== MGDG 34:6 ==

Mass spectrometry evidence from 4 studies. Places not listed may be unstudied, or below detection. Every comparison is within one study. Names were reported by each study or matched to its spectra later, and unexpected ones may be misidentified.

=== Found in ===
• seedling (Arabidopsis thaliana)  1 study
• cultured cells (Chaetoceros tenuissimus)  1 study
• cultured cells (Gephyrocapsa oceanica)  1 study
• leaf (Solanum lycopersicum)  1 study